17-Methylstearic acid

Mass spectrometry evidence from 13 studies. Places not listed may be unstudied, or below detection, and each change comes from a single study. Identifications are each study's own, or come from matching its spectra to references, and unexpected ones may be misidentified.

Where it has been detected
blood plasma (Homo sapiens) [4 studies]
head (Drosophila melanogaster) [1 study]
feces (Felis catus) [1 study]
HEK293 cells (Homo sapiens) [1 study]
blood serum (Homo sapiens) [1 study]
PC-3M cells (Homo sapiens) [1 study]
MCF-7 cells (Homo sapiens) [1 study]
MDA-MB-231 cells (Homo sapiens) [1 study]
blood serum (Mus musculus) [1 study]
blood plasma (Mus musculus) [1 study]
embryonic fibroblasts (Mus musculus) [1 study]
quadriceps muscle (Mus musculus) [1 study]